# Distribution of kavalactones and related compounds across root and stem tissues of kava (Piper methysticum)

Seven tissue types were cut from dried kava plants of the noble cultivar Loa Leka: crown root peel, peeled crown root, whole crown root, lateral root, stem peel, peeled stem and whole stem. Traditional use favours peeled roots, and the study asked where the sedative kavalactones are concentrated. Acetone extracts were silylated and analysed by GC-MS.

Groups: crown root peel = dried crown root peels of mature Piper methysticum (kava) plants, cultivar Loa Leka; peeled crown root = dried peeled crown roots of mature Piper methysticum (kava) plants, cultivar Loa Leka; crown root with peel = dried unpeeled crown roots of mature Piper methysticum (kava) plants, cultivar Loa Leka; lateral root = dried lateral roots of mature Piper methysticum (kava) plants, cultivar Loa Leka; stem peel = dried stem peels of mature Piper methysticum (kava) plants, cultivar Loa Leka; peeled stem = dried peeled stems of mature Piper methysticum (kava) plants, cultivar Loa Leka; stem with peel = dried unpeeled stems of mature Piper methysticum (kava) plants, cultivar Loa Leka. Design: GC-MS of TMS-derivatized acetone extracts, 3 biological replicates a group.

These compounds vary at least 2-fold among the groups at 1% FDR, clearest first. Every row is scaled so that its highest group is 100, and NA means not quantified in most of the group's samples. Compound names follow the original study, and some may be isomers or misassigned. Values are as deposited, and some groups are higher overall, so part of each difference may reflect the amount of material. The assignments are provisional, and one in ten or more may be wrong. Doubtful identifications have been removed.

compound	crown root peel	peeled crown root	crown root with peel	lateral root	stem peel	peeled stem	stem with peel
Kavain	46	45	18	100	3	6	2
11-Methoxytetrahydroyangonin	5	5	3	5	56	100	30
2',4-Dihydroxy-4',6'-dimethoxychalcone or Pinostrobin	57	30	29	100	5	9	6
5,7-Dimethoxyflavanone	75	62	54	100	18	9	6
Flavokawain B	70	62	58	100	21	10	7
Bornyl cinnamate	61	31	23	100	8	9	7
Dihydromethysticin	62	71	56	100	16	13	10
1-(m-Methoxycinnamoyl)pyrrolidine	92	85	100	75	36	31	19
Dihydroalatamide	26	31	29	26	100	20	30
Flavokawain A	51	51	51	54	100	52	40

Kavain, dihydromethysticin, bornyl cinnamate, flavokawain B and the flavanones peak in lateral roots and are much lower in all stem tissues, whereas 11-methoxytetrahydroyangonin peaks in peeled stem and dihydroalatamide and flavokawain A in stem peel. Whole crown root and whole stem are not intermediate between their peel and core (whole crown root has less kavain than either part), suggesting the tissue types came from different pieces of material.